Metabolites in culture medium of fetal rat brain organoids (HILIC LC-MS, negative mode)

Brain organoids prepared from fetal rat brains were cultured on their own, and the spent culture medium was collected for untargeted metabolite profiling. They serve as the healthy-brain partner in a model in which patient-derived glioblastoma stem-like cell spheroids are co-cultured with brain tissue. Because this is medium rather than cells, the list mixes what the medium supplies with what the tissue takes up or releases.

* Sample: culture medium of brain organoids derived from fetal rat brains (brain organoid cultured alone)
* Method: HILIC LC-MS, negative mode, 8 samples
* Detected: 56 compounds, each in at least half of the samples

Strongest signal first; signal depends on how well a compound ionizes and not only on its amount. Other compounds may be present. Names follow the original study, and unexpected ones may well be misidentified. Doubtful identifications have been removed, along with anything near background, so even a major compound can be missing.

rank,name
1,Ketoleucine
2,Isoleucine
3,Pantothenic acid
4,Phenylalanine
5,Lactic acid
6,Tyrosine
7,3-Methyl-2-oxobutanoic acid
8,Ala-Gln
9,Linoleic acid
10,Methionine
11,Tryptophan
12,Glutamine
13,Stearic acid
14,Uridine
15,Threonine
16,Citric acid
17,myo-Inositol
18,4-Pyridoxic acid
19,Folic acid
20,Serine
21,Glycine
22,Palmitoleic acid
23,Docosahexaenoic acid
24,N-Acetylaspartic acid
25,Myristic acid
26,FA 20:3
27,Xanthine
28,Pyridoxal
29,Lauric acid
30,3-Hydroxy-3-methylglutaric acid
31,Malic acid
32,2-Hydroxyglutaric acid
33,Proline
34,FA 22:4
35,Succinic acid
36,cis-Aconitic acid
37,Hydroxyphenyllactic acid
38,LPE 18:1
39,Methionine sulfoxide
40,PI 38:4
41,Adenine
42,N-Acetylaspartylglutamic acid
43,2-Hydroxy-3-methylbutyric acid
44,UDP-N-acetylglucosamine
45,PS 18:0_22:6
46,PI 36:1
47,LPE 16:0
48,LPA 18:1
49,Glutathione disulfide
50,Glutaric acid
51,PS 16:0_18:1
52,PS 18:0_20:4
53,PI 38:5
54,PI 36:2
55,PI 36:4
56,PI 34:2

Medium constituents lead the list: isoleucine, aromatic amino acids, pantothenic acid and the alanyl-glutamine dipeptide used as a stable glutamine source. The branched-chain keto acids ketoleucine and 3-methyl-2-oxobutanoic acid, formed by transamination of leucine and valine, rank near the top alongside lactic acid, which points to metabolic output from the tissue. N-acetylaspartic acid and N-acetylaspartylglutamic acid, both typical of neural tissue, are detected at low levels.